## TG 18:2_35:1

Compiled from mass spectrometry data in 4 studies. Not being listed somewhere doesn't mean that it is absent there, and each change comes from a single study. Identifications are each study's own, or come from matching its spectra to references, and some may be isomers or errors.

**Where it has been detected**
* blood serum (Homo sapiens); 1 study
* blood plasma (Homo sapiens); 1 study
* breast cancer cell lines (Homo sapiens); 1 study
* EO771 cells (Mus musculus); 1 study

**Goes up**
* mouse EO771 breast cancer cells; palmitoleic acid (5 µM, 2 days) vs DMSO: 1.7x (n=3)